## TG 16:0_18:1_19:0

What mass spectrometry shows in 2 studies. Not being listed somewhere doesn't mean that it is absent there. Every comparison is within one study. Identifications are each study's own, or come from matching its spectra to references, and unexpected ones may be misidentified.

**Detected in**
- heart (Mus musculus): 1 study
- liver (Mus musculus): 1 study
- testis (Mus musculus): 1 study